Title: TG 17:0_18:1_18:2

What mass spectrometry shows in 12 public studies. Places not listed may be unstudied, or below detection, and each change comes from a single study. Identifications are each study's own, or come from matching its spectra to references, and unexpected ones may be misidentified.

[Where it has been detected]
• blood plasma (Homo sapiens): 4 studies
• kidney marrow (Danio rerio): 1 study
• tear fluid (Homo sapiens): 1 study
• gingiva (Homo sapiens): 1 study
• OVCAR-8 cells (Homo sapiens): 1 study
• skin wound (Mus musculus): 1 study
• blood plasma (Mus musculus): 1 study
• heart (Mus musculus): 1 study
• liver (Mus musculus): 1 study
• backfat (Sus scrofa): 1 study

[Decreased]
• dry eye disease vs healthy — human tear fluid collected on Schirmer strips — 1.8x (n=3)